## LPE 22:6

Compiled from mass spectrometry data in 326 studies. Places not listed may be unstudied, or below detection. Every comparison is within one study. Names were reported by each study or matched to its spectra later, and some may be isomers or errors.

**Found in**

- blood plasma (Homo sapiens) [31 studies]
- blood serum (Homo sapiens) [31 studies]
- blood serum (Mus musculus) [29 studies]
- liver (Mus musculus) [19 studies]
- blood plasma (Mus musculus) [12 studies]
- feces (Mus musculus) [10 studies]
- heart (Mus musculus) [9 studies]
- blood serum (Rattus norvegicus) [9 studies]
- brain (Mus musculus) [7 studies]
- colon contents (Mus musculus) [4 studies]
- saliva (Homo sapiens) [3 studies]
- cecal contents (Mus musculus) [3 studies]
- hippocampus (Mus musculus) [3 studies]
- liver (Rattus norvegicus) [3 studies]
- blood serum (Sus scrofa) [3 studies]
- hepatopancreas (Eriocheir sinensis) [2 studies]
- blood plasma (Gallus gallus) [2 studies]
- colorectal tumor (Homo sapiens) [2 studies]
- feces (Homo sapiens) [2 studies]
- AGS cells (Homo sapiens) [2 studies]
- breast milk (Homo sapiens) [2 studies]
- cerebral cortex (Mus musculus) [2 studies]
- bone marrow-derived dendritic cells (Mus musculus) [2 studies]
- gastrocnemius muscle (Mus musculus) [2 studies]
- intestinal contents (Mus musculus) [2 studies]
- colon (Mus musculus) [2 studies]
- C2C12 cells (Mus musculus) [2 studies]
- kidney (Mus musculus) [2 studies]
- blood plasma (Rattus norvegicus) [2 studies]
- blood plasma (Sus scrofa) [2 studies]
- intestinal contents (Acrossocheilus fasciatus) [1 study]
- skin (Ahaetulla prasina) [1 study]
- skin (Anas platyrhynchos) [1 study]
- coelomic fluid (Azumapecten farreri) [1 study]
- liver (Bos grunniens) [1 study]
- blood plasma (Bos taurus) [1 study]
- MDBK cells (Bos taurus) [1 study]
- blood serum (Bos taurus) [1 study]
- copepodite (Calanus helgolandicus with Calanus finmarchicus) [1 study]
- ovary (Canis lupus familiaris) [1 study]
- blood plasma (Canis lupus familiaris) [1 study]
- liver (Canis lupus familiaris) [1 study]
- lung (Canis lupus familiaris) [1 study]
- lung (Canis lupus familiaris with Toxocara canis) [1 study]
- liver (Capra hircus) [1 study]
- blood serum (Capra hircus) [1 study]
- ovary (Capra hircus) [1 study]
- uterus (Capra hircus) [1 study]
- antler tip mesenchyme (Cervus nippon) [1 study]
- sperm (Crassostrea gigas) [1 study]
- oocytes (Crassostrea gigas) [1 study]
- intestinal contents (Cyprinus carpio) [1 study]
- kidney marrow (Danio rerio) [1 study]
- blood serum (Felis catus) [1 study]
- blood plasma (Gallus gallus with Mycoplasma synoviae) [1 study]
- cecum (Gallus gallus) [1 study]
- jejunal contents (Gallus gallus) [1 study]
- blood serum (Gallus gallus) [1 study]
- liver (Gallus gallus) [1 study]
- HCT116 cells (Homo sapiens) [1 study]
- blood (Homo sapiens) [1 study]
- liver (Homo sapiens) [1 study]
- HONE-1 cells (Homo sapiens) [1 study]
- HCCLM3 cells (Homo sapiens) [1 study]
- myometrium (Homo sapiens) [1 study]
- aortic valve (Homo sapiens) [1 study]
- HEK293T cells (Homo sapiens) [1 study]
- bronchoalveolar lavage fluid (Homo sapiens) [1 study]
- skeletal muscle (Homo sapiens) [1 study]
- heart left ventricle (Homo sapiens) [1 study]
- HK-2 cells (Homo sapiens) [1 study]
- HEK293 cells (Homo sapiens) [1 study]
- LIM1215 cells (Homo sapiens) [1 study]
- endometrial cancer cells (Homo sapiens) [1 study]
- colon (Homo sapiens) [1 study]
- NCI-H460 cells (Homo sapiens) [1 study]
- HEC-1-B cells (Homo sapiens) [1 study]
- cerebrospinal fluid (Homo sapiens) [1 study]
- skin fibroblasts (Homo sapiens) [1 study]
- platelets (Homo sapiens) [1 study]
- N/TERT-1 cells (Homo sapiens) [1 study]
- 786-O xenograft tumor (Homo sapiens with Mus musculus) [1 study]
- glioma cells (Homo sapiens) [1 study]
- biliary organoids (Homo sapiens) [1 study]
- podocytes (Homo sapiens) [1 study]
- gastric cancer cell lines (Homo sapiens) [1 study]
- AGS cells (Homo sapiens with Helicobacter pylori) [1 study]
- AGS cells (Homo sapiens with Helicobacter pylori with Latilactobacillus sakei) [1 study]
- corneal epithelial cells (Homo sapiens) [1 study]
- corneal epithelial cells (Homo sapiens with Panax notoginseng) [1 study]
- blood plasma (Homo sapiens with Trypanosoma brucei) [1 study]
- oropharynx (Homo sapiens) [1 study]
- uterine fluid (Homo sapiens) [1 study]
- meningioma (Homo sapiens) [1 study]
- activated T cells (Homo sapiens) [1 study]
- nasal mucus (Homo sapiens) [1 study]
- H9 embryonic stem cells (Homo sapiens) [1 study]
- colorectum (Homo sapiens) [1 study]
- in vitro-differentiated adipocytes (Homo sapiens) [1 study]
- corpus callosum (Homo sapiens) [1 study]
- PANC-1 cells (Homo sapiens) [1 study]
- SW1990 cells (Homo sapiens) [1 study]
- breast cancer cell lines (Homo sapiens) [1 study]
- anterior insular cortex (Macaca fascicularis) [1 study]
- parietal cortex (Macaca fascicularis) [1 study]
- primary visual cortex (Macaca fascicularis) [1 study]
- colon (Macaca fascicularis) [1 study]
- hemolymph (Macrobrachium rosenbergii) [1 study]
- hepatopancreas (Macrobrachium rosenbergii) [1 study]
- glioblastoma (Mus musculus) [1 study]
- lung (Mus musculus) [1 study]
- striatum (Mus musculus) [1 study]
- chondrocytes (Mus musculus) [1 study]
- duodenal contents (Mus musculus) [1 study]
- jejunal contents (Mus musculus) [1 study]
- ileal contents (Mus musculus) [1 study]
- EO771 cells (Mus musculus) [1 study]
- cancer-associated adipocytes (Mus musculus) [1 study]
- tumor-associated macrophages (Mus musculus) [1 study]
- oral squamous cell carcinoma (Mus musculus) [1 study]
- femur (Mus musculus) [1 study]
- heart left ventricle (Mus musculus) [1 study]
- group 2 innate lymphoid cells (Mus musculus) [1 study]
- bone marrow-derived osteoclasts (Mus musculus) [1 study]
- RAW264.7 cells (Mus musculus) [1 study]
- hepatocellular carcinoma (Mus musculus) [1 study]
- jejunum (Mus musculus) [1 study]
- frontal lobe (Mus musculus) [1 study]
- skin wound (Mus musculus) [1 study]
- spleen B cells (Mus musculus) [1 study]
- skeletal muscle (Mus musculus) [1 study]
- skin (Mus musculus) [1 study]
- inguinal white adipose tissue (Mus musculus) [1 study]
- tear fluid (Mus musculus) [1 study]
- KPC cells (Mus musculus) [1 study]
- feces (Mus musculus with Saccharomyces boulardii) [1 study]
- intestine (Mus musculus) [1 study]
- milk (Mus musculus) [1 study]
- liver tumor (Mus musculus) [1 study]
- colorectal tumor (Mus musculus) [1 study]
- colon contents (Mus musculus with Toxoplasma gondii) [1 study]
- subcutaneous adipose tissue (Mus musculus) [1 study]
- renal proximal tubule cells (Mus musculus) [1 study]
- colonic contents (Mus musculus) [1 study]
- gut contents (Mus musculus) [1 study]
- NIH-3T3 cells (Mus musculus) [1 study]
- brown adipose tissue (Mus musculus) [1 study]
- bone marrow-derived megakaryocytes (Mus musculus) [1 study]
- megakaryocytes (Mus musculus) [1 study]
- macrophages (Mus musculus) [1 study]
- blood serum (Mus musculus with Babesia microti) [1 study]
- articular cartilage (Mus musculus) [1 study]
- alveolar macrophages (Mus musculus) [1 study]
- bone marrow monocytes (Mus musculus) [1 study]
- ovary (Mytilus edulis) [1 study]
- testis (Mytilus edulis) [1 study]
- longissimus dorsi muscle (Oryctolagus cuniculus) [1 study]
- blood plasma (Ovis aries) [1 study]
- skeletal muscle satellite cells (Ovis aries) [1 study]
- longissimus dorsi muscle (Ovis aries) [1 study]
- left ventricle (Papio anubis) [1 study]
- cultured cells (Pseudo-nitzschia multistriata) [1 study]
- esophagus (Rattus norvegicus) [1 study]
- feces (Rattus norvegicus) [1 study]
- kidney (Rattus norvegicus) [1 study]
- myocardium (Rattus norvegicus) [1 study]
- trigeminal nucleus caudalis (Rattus norvegicus) [1 study]
- CTX TNA2 cells (Rattus norvegicus) [1 study]
- liver (Silurus meridionalis) [1 study]
- intestinal contents (Siniperca chuatsi) [1 study]
- perivascular adipose tissue (Sus scrofa) [1 study]
- bone marrow adipose tissue (Sus scrofa) [1 study]
- epicardial adipose tissue (Sus scrofa) [1 study]
- subcutaneous adipose tissue (Sus scrofa) [1 study]
- intermuscular adipose tissue (Sus scrofa) [1 study]
- mammary adipose tissue (Sus scrofa) [1 study]
- perirenal adipose tissue (Sus scrofa) [1 study]
- liver (Sus scrofa) [1 study]
- ileum (Sus scrofa) [1 study]
- semen (Tursiops truncatus) [1 study]
- seminal plasma (Tursiops truncatus) [1 study]
- blubber (Tursiops truncatus) [1 study]

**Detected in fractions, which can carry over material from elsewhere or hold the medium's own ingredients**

- retina, photoreceptor outer segments (Danio rerio) [1 study]
- Huh7 cells, Golgi apparatus (Homo sapiens) [1 study]
- urine, extracellular vesicles (Homo sapiens) [1 study]
- gastric cancer organoids, culture medium (Homo sapiens) [1 study]
- U251 cells, Golgi apparatus (Homo sapiens) [1 study]
- U251 cells, endoplasmic reticulum (Homo sapiens) [1 study]
- brain, Golgi apparatus (Homo sapiens) [1 study]
- brain, synaptic junctions (Mus musculus) [1 study]
- brain, crude synaptosomal fraction (Rattus norvegicus) [1 study]
- brain, synaptosomes (Rattus norvegicus) [1 study]
- brain, synaptic junctions (Rattus norvegicus) [1 study]

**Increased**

- 10 mM lactic acid vs control medium (12 days), in human T cells expanded in culture from peripheral blood mononuclear cells after anti-CD3/CD28 activation: 1.7-fold (n=4)
- high-fat high-fructose diet vs basal diet (10 weeks), in blood plasma of male Sprague-Dawley rats: 2-fold (n=6)
- critical vs non-critical COVID-19, in citrate blood plasma from adults: 2.6-fold (n=18)
- intratracheal LPS (8 h) vs saline, in serum of male C57BL/6 mice: 2.2-fold (n=5)
- doxorubicin-induced heart failure vs healthy control, in blood serum of Sprague Dawley rats: 12-fold (n=8)
- Babesia microti infection, 9 days vs non-infected, in serum of female BALB/c mice: 1.8-fold (n=8)
- day 7 vs day 1 of megakaryocyte differentiation, in megakaryocytes differentiated in culture with thrombopoietin from bone marrow cells of C57BL/6J mice: 1.5-fold (n=3)
- DSS-induced colitis vs healthy, in colonic contents of male C57BL/6 mice: 2.1-fold (n=8)
- 30% alcohol (8 weeks) vs no alcohol, in duodenal contents of male C57BL/6 mice: 2.6-fold (n=6)
- podophyllotoxin vs control, in colonic feces of Sprague-Dawley rats: 5.9-fold (n=7)
- day 7 thrombopoietin culture vs freshly isolated day 0, in megakaryocytes from bone marrow of C57BL/6J mice: 1.5-fold (n=3)

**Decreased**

- spontaneously hypertensive rats vs Wistar-Kyoto rats, in blood plasma of 40-week-old rats: 1.9-fold (n=6)
- community-acquired pneumonia vs non-pneumonia controls, in blood plasma of hospitalized adult patients: 2.4-fold (n=97)
- high-dose shengxian decoction vs untreated, both with doxorubicin-induced heart failure, in blood serum of Sprague Dawley rats: 3.8-fold (n=8)
- brown adipocyte-like differentiation (96 h) vs undifferentiated, wild type, in mouse C2C12 cells: 1.8-fold (n=3)
- influenza A virus infection (MOI 1, 12 h) vs mock, in human Calu-3 lung adenocarcinoma cells: 1.7-fold (n=4)
- two-hit HFpEF (high-fat diet + L-NAME) vs control, in heart tissue of mice: 2.1-fold (n=3)
- myocardial ischemia-reperfusion (infarct border zone) vs sham, in left ventricular myocardium of male C57BL/6J mice: 1.9-fold (n=8)
- IDH1 overexpression vs empty vector, in human nasopharyngeal carcinoma HONE-1 cells: 1.5-fold (n=6)
- ischemia-reperfusion injury (45 days) vs uninjured, aged mice, in kidneys of male C57BL/6J mice: 2.3-fold (n=3)
- methionine-choline deficient diet vs control diet, in liver of mice: 2-fold (n=6)
- JTC801 (3.5 µM, 12 h) vs untreated, in human SW1990 pancreatic cancer cells: 2-fold (n=6)

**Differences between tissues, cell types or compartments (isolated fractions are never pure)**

- colonic vs duodenal contents, control mice, in Mus musculus: 2.4-fold lower (n=6)
- ovary vs testis, in Mytilus edulis: 2.4-fold lower (n=43)